Quercetin 3,7-dirhamnoside

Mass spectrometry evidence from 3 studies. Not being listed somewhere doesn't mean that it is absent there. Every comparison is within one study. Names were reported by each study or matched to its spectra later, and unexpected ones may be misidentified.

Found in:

seed (Arabidopsis thaliana)  1 study
flower (Arabidopsis thaliana)  1 study
seed (Chenopodium album)  1 study
seed (Chenopodium formosanum)  1 study
seed (Chenopodium quinoa)  1 study